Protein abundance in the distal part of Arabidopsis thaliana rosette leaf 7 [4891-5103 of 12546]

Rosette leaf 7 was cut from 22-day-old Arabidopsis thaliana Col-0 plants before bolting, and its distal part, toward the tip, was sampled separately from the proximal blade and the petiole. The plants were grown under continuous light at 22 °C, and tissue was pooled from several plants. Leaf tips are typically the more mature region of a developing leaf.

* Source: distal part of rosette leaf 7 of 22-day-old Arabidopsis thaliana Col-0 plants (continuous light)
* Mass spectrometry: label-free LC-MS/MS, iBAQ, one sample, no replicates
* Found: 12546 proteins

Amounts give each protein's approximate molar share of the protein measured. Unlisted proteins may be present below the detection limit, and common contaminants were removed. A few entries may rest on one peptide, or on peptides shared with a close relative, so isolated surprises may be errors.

* AT5G51400; 9.7 ppm
* At3g28700 (Protein arginine methyltransferase NDUFAF7); 9.7 ppm
* ndhT (NAD(P)H-quinone oxidoreductase subunit T, chloroplastic); 9.7 ppm
* CIP7 (COP1-interacting protein 7); 9.7 ppm
* At5g19680 (Protein phosphatase 1 regulatory inhibitor subunit PPP1R7 homolog); 9.7 ppm
* At3g52155 (Uncharacterized protein At3g52155, chloroplastic); 9.7 ppm
* LARP1C (La-related protein 1C); 9.7 ppm
* CCR4-2 (Carbon catabolite repressor protein 4 homolog 2); 9.7 ppm
* TERC (Thylakoid membrane protein TERC, chloroplastic); 9.7 ppm
* KCS12 (3-ketoacyl-CoA synthase 12); 9.7 ppm
* CRK17 (Cysteine-rich receptor-like protein kinase 17); 9.7 ppm
* At5g23830 (MD-2-related lipid-recognition domain-containing protein); 9.7 ppm
* At5g11500 (NFACT RNA-binding domain-containing protein); 9.7 ppm
* VPS39 (Vacuolar sorting protein 39); 9.7 ppm
* At1g01920 (SET domain-containing protein); 9.7 ppm
* PDL2 (Pterin-4-alpha-carbinolamine dehydratase 2, mitochondrial); 9.7 ppm
* CPSF100 (Cleavage and polyadenylation specificity factor subunit 2); 9.6 ppm
* SUB1; 9.6 ppm
* CEP1 (KDEL-tailed cysteine endopeptidase CEP1); 9.6 ppm
* AT5G10700; 9.6 ppm
* FLZ6 (FCS-Like Zinc finger 6); 9.6 ppm
* VPS36 (Vacuolar protein sorting-associated protein 36); 9.6 ppm
* SQE5 (Squalene epoxidase 5); 9.6 ppm
* At3g07810 (Putative RNA-binding protein); 9.6 ppm
* At5g45490 (Probable disease resistance protein At5g45490); 9.6 ppm
* At1g33270 (Patatin); 9.6 ppm
* CLC-C (Chloride channel protein CLC-c); 9.6 ppm
* CCR4-3 (Carbon catabolite repressor protein 4 homolog 3); 9.6 ppm
* MENG (2-phytyl-1,4-beta-naphthoquinone methyltransferase, chloroplastic); 9.6 ppm
* At1g78200 (Probable protein phosphatase 2C 17); 9.6 ppm
* TGD1 (Protein TRIGALACTOSYLDIACYLGLYCEROL 1, chloroplastic); 9.6 ppm
* AT5G39600; 9.6 ppm
* VAD1 (Protein VASCULAR ASSOCIATED DEATH 1, chloroplastic); 9.6 ppm
* AT5G16280; 9.6 ppm
* RABC2A (Ras-related protein RABC2a); 9.6 ppm
* At2g40980 (At2g40980); 9.6 ppm
* RH7 (DEAD-box ATP-dependent RNA helicase 7); 9.6 ppm
* At4g15930 (Dynein light chain); 9.6 ppm
* At2g01070 (Lung seven transmembrane receptor family protein); 9.5 ppm
* LSM5 (Sm-like protein LSM5); 9.5 ppm
* BZIP63 (Basic leucine zipper 63); 9.5 ppm
* At1g36320 (Uncharacterized protein); 9.5 ppm
* RIN4 (RPM1-interacting protein 4); 9.5 ppm
* HEN2 (DExH-box ATP-dependent RNA helicase DExH10); 9.5 ppm
* At3g63000 (NPL4-like protein 1); 9.5 ppm
* IDD16 (Protein indeterminate-domain 16); 9.5 ppm
* AT3G15480; 9.5 ppm
* AT5G62720; 9.5 ppm
* CRK19 (Cysteine-rich receptor-like protein kinase 19); 9.5 ppm
* EXA1 (Protein ESSENTIAL FOR POTEXVIRUS ACCUMULATION 1); 9.5 ppm
* PFK4 (ATP-dependent 6-phosphofructokinase 4, chloroplastic); 9.5 ppm
* At5g23535 ((thale cress) hypothetical protein); 9.5 ppm
* CB5LP (Cytochrome B5-like protein); 9.5 ppm
* BCA6 (Beta carbonic anhydrase 6, mitochondrial); 9.5 ppm
* At1g14270 (CAAX amino terminal protease family protein); 9.5 ppm
* CGL160 (Protein CONSERVED ONLY IN THE GREEN LINEAGE 160, chloroplastic); 9.5 ppm
* At3g21300 (Uncharacterized protein At3g21300); 9.5 ppm
* MAG5 (Protein transport protein SEC16A homolog); 9.5 ppm
* PBE2 (Proteasome subunit beta type-5-B); 9.4 ppm
* NDR1 (Protein NDR1); 9.4 ppm
* At2g37230 (Large ribosomal subunit protein mL102 (rPPR5)); 9.4 ppm
* PUX7 (Plant UBX domain-containing protein 7); 9.4 ppm
* 5FCL (5-formyltetrahydrofolate cyclo-ligase, mitochondrial); 9.4 ppm
* At3g16230 (AT3G16230 protein); 9.4 ppm
* MOS2 (Protein MOS2); 9.4 ppm
* ARD2 (Acireductone dioxygenase 2); 9.4 ppm
* NAA25 (N-terminal acetyltransferase B complex auxiliary subunit NAA25); 9.4 ppm
* CSLE1 (Cellulose synthase-like protein E1); 9.4 ppm
* At1g56145 (non-specific serine/threonine protein kinase); 9.4 ppm
* RAD52-1 (DNA repair RAD52-like protein 1, mitochondrial); 9.4 ppm
* At5g14460 (tRNA pseudouridine(55) synthase); 9.4 ppm
* CPSF160 (Cleavage and polyadenylation specificity factor subunit 1); 9.4 ppm
* SMC3 (Structural maintenance of chromosomes protein 3); 9.4 ppm
* MORF1 (Multiple organellar RNA editing factor 1, mitochondrial); 9.4 ppm
* ACS10 (Probable aminotransferase ACS10); 9.4 ppm
* At5g35735 (Cytochrome b561 and DOMON domain-containing protein At5g35735); 9.4 ppm
* COR15B (Protein COLD-REGULATED 15B, chloroplastic); 9.4 ppm
* At3g55020 (Ypt/Rab-GAP domain of gyp1p superfamily protein); 9.4 ppm
* KIN5D (Kinesin-like protein KIN-5D); 9.4 ppm
* AT4G15820; 9.4 ppm
* AT1G19140; 9.4 ppm
* RPN9A (26S proteasome non-ATPase regulatory subunit 13 homolog A); 9.4 ppm
* At2g35800 (EF-hand domain-containing protein); 9.4 ppm
* CpNIFS3 (Probable L-cysteine desulfhydrase, chloroplastic); 9.4 ppm
* Mge1 (GrpE protein homolog 1, mitochondrial); 9.4 ppm
* At3g14620 (Putative cytochrome P450); 9.4 ppm
* At1g19690 (At1g19690); 9.4 ppm
* NRP2 (NAP1-related protein 2); 9.3 ppm
* MPK7 (Mitogen-activated protein kinase 7); 9.3 ppm
* NIFU5 (NifU-like protein 5, mitochondrial); 9.3 ppm
* At4g29360 (Glucan endo-1,3-beta-glucosidase 12); 9.3 ppm
* ABCG22 (ABC transporter G family member 22); 9.3 ppm
* RPL7A (Large ribosomal subunit protein uL30z); 9.3 ppm
* PCR5 (Protein PLANT CADMIUM RESISTANCE 5); 9.3 ppm
* COX19-2; 9.3 ppm
* At3g52760 (Protein YIP); 9.3 ppm
* UGT84A2 (UDP-glycosyltransferase 84A2); 9.3 ppm
* GPA1 (Guanine nucleotide-binding protein alpha-1 subunit); 9.3 ppm
* At5g22020 (At5g22020); 9.3 ppm
* MIA40 (Mitochondrial intermembrane space import and assembly protein 40 homolog); 9.3 ppm
* JAC1 (J domain-containing protein required for chloroplast accumulation response 1); 9.3 ppm
* At4g37330 (Cytochrome P450 like protein); 9.3 ppm
* At3g53390 (Transducin/WD40 repeat-like superfamily protein); 9.3 ppm
* RBL9 (RHOMBOID-like protein 9, chloroplastic); 9.3 ppm
* At1g28150 (UPF0426 protein At1g28150, chloroplastic); 9.3 ppm
* DER2.1 (Derlin-2.1); 9.3 ppm
* RRP45B (Exosome complex component RRP45B); 9.2 ppm
* PP2A5 (Serine/threonine-protein phosphatase PP2A-5 catalytic subunit); 9.2 ppm
* PCO3 (Plant cysteine oxidase 3); 9.2 ppm
* ECT1 (YTH domain-containing protein ECT1); 9.2 ppm
* At3g04890 (AT3G04890 protein); 9.2 ppm
* SWEET17 (Bidirectional sugar transporter SWEET17); 9.2 ppm
* At5g40190 (RNA ligase/cyclic nucleotide phosphodiesterase family protein); 9.2 ppm
* At3g17350 (non-specific serine/threonine protein kinase); 9.2 ppm
* ATTI4 (Defensin-like protein 196); 9.2 ppm
* At4g30845 ((thale cress) hypothetical protein); 9.2 ppm
* At4g28480 (DNAJ heat shock family protein); 9.2 ppm
* DPMS1 (Dolichol-phosphate mannosyltransferase subunit 1); 9.2 ppm
* At4g32960 (BRISC and BRCA1-A complex member 1); 9.2 ppm
* At5g53310 ((thale cress) hypothetical protein); 9.2 ppm
* MPK8 (Mitogen-activated protein kinase 8); 9.1 ppm
* At3g26380 (Alpha-galactosidase); 9.1 ppm
* RS2Z33 (Serine/arginine-rich splicing factor RS2Z33); 9.1 ppm
* BXL5 (Probable beta-D-xylosidase 5); 9.1 ppm
* THO3 (THO complex subunit 3); 9.1 ppm
* At4g33400 (Dem-like protein); 9.1 ppm
* At1g56290 (CwfJ-like family protein); 9.1 ppm
* At4g10140 ((thale cress) hypothetical protein); 9.1 ppm
* At3g52390 (At3g52390); 9.1 ppm
* NSH3 (Nucleoside hydrolase 3); 9.1 ppm
* At4g02010 (AT4g02010/T10M13_2); 9.1 ppm
* At5g53045 (At5g53043); 9.1 ppm
* SMD3A (Small nuclear ribonucleoprotein SmD3a); 9.1 ppm
* At3g51750 (Uncharacterized protein); 9.1 ppm
* At1g73170 (P-loop containing nucleoside triphosphate hydrolases superfamily protein); 9.1 ppm
* At1g72500 (Inter alpha-trypsin inhibitor, heavy chain-like protein); 9.1 ppm
* COG1 (Conserved oligomeric Golgi complex subunit 1); 9.1 ppm
* At3g25805 (Transmembrane protein); 9.1 ppm
* QCT (Glutaminyl-peptide cyclotransferase); 9.1 ppm
* MFDX1 (Adrenodoxin-like protein 1, mitochondrial); 9.1 ppm
* SVR1 (Putative ribosomal large subunit pseudouridine synthase SVR1, chloroplastic); 9.1 ppm
* At5g14990 (WPP domain associated protein); 9.1 ppm
* MDAR3 (Monodehydroascorbate reductase 3); 9 ppm
* SYP61 (Syntaxin-61); 9 ppm
* AGT3 (Alanine--glyoxylate aminotransferase 2 homolog 2, mitochondrial); 9 ppm
* NUP58 (Nuclear pore complex protein NUP58); 9 ppm
* CALS10 (Callose synthase 10); 9 ppm
* At3g07180 (GPI transamidase component PIG-S-like protein); 9 ppm
* CSLD5 (Cellulose synthase-like protein D5); 9 ppm
* At4g35320 ((thale cress) hypothetical protein); 9 ppm
* At1g55840 (At1g55840/F14J16_2); 9 ppm
* HCC1 (Protein SCO1 homolog 1, mitochondrial); 9 ppm
* At4g28100 (Uncharacterized GPI-anchored protein At4g28100); 9 ppm
* PAM71 (Protein PAM71, chloroplastic); 9 ppm
* At4g27120 (DDRGK domain-containing protein 1); 9 ppm
* At3g23450 (Uncharacterized protein At3g23450); 9 ppm
* AT5G63060; 9 ppm
* HSL1 (Receptor-like protein kinase HSL1); 9 ppm
* STY46 (Serine/threonine-protein kinase STY46); 9 ppm
* CRK7 (Cysteine-rich receptor-like protein kinase 7); 9 ppm
* At1g78180 (Probable mitochondrial adenine nucleotide transporter BTL2); 9 ppm
* BT1 (Adenine nucleotide transporter BT1, chloroplastic/mitochondrial); 9 ppm
* CSU1 (E3 ubiquitin-protein ligase CSU1); 8.9 ppm
* At1g19860 (Zinc finger CCCH domain-containing protein 6); 8.9 ppm
* HOL3 (Probable thiol methyltransferase 2); 8.9 ppm
* At2g33000 (Ubiquitin-associated (UBA)/TS-N domain-containing protein-like protein); 8.9 ppm
* TCP22 (Transcription factor TCP22); 8.9 ppm
* SBT4.14 (Subtilisin-like protease SBT4.14); 8.9 ppm
* At1g15410 (Uncharacterized protein At1g15410); 8.9 ppm
* UGT85A1 (UDP-glycosyltransferase 85A1); 8.9 ppm
* SMC1 (Structural maintenance of chromosomes protein 1); 8.9 ppm
* AT5G58740; 8.9 ppm
* MES17 (Methylesterase 17); 8.9 ppm
* KEU (SNARE-interacting protein KEULE); 8.9 ppm
* SYP43 (Syntaxin-43); 8.9 ppm
* FBN5 (Fibrillin-5, chloroplastic); 8.9 ppm
* BUB3.1 (Mitotic checkpoint protein BUB3.1); 8.9 ppm
* CBSDUFCH2 (DUF21 domain-containing protein At1g55930, chloroplastic); 8.9 ppm
* RANBPM (Ran-binding protein M homolog); 8.9 ppm
* PLT5 (Polyol transporter 5); 8.9 ppm
* At1g15200 (Pinin/SDK/MemA protein domain-containing protein); 8.9 ppm
* At1g08050 (T6D22.13); 8.9 ppm
* LON2 (Lon protease homolog 2, peroxisomal); 8.9 ppm
* At5g17190 (Endoplasmic reticulum transmembrane protein); 8.9 ppm
* NSP3 (Thiohydroximate-O-sulfate sulfur/sulfate-lyase (nitrile-forming) NSP3); 8.8 ppm
* ATS3B (Embryo-specific protein ATS3B); 8.8 ppm
* ENY (Zinc finger protein ENHYDROUS); 8.8 ppm
* PME32 (Probable pectinesterase/pectinesterase inhibitor 32); 8.8 ppm
* SPK1 (Guanine nucleotide exchange factor SPIKE 1); 8.8 ppm
* At4g06599 (Ubiquitin-like domain-containing CTD phosphatase); 8.8 ppm
* AKRP (Ankyrin repeat domain-containing protein, chloroplastic); 8.8 ppm
* GNL1 (ARF guanine-nucleotide exchange factor GNL1); 8.8 ppm
* At3g22210 (At3g22210); 8.8 ppm
* GGH1 (Gamma-glutamyl hydrolase 1); 8.8 ppm
* CML20 (Probable calcium-binding protein CML20); 8.8 ppm
* At3g58030 (E3 ubiquitin-protein ligase RMA); 8.8 ppm
* At3g28270 (UPF0496 protein At3g28270); 8.8 ppm
* GOS12 (Golgi SNAP receptor complex member 1-2); 8.8 ppm
* At4g29700 (Uncharacterized protein); 8.8 ppm
* ETFQO (Electron transfer flavoprotein-ubiquinone oxidoreductase, mitochondrial); 8.8 ppm
* At1g10580 (Pre-mRNA-processing factor 17); 8.8 ppm
* GRXS2 (Monothiol glutaredoxin-S2); 8.8 ppm
* CPLS1 (ATP-dependent Clp protease adapter protein CLPS1, chloroplastic); 8.8 ppm
* UXS5 (UDP-glucuronic acid decarboxylase 5); 8.8 ppm
* KAS (3-oxoacyl-[acyl-carrier-protein] synthase, mitochondrial); 8.8 ppm
* CNTE1 (Acyl-CoA hydrolase 1); 8.8 ppm
* PME64 (Probable pectinesterase/pectinesterase inhibitor 64); 8.8 ppm
* At1g60690 (Probable aldo-keto reductase 3); 8.8 ppm
* ARAC6 (Rac-like GTP-binding protein ARAC6); 8.8 ppm
* IDD5 (Protein indeterminate-domain 5, chloroplastic); 8.7 ppm
* ABCB27 (ABC transporter B family member 27); 8.7 ppm
* At1g03030 ((thale cress) hypothetical protein); 8.7 ppm
* At3g26560 (Probable pre-mRNA-splicing factor ATP-dependent RNA helicase DEAH5); 8.7 ppm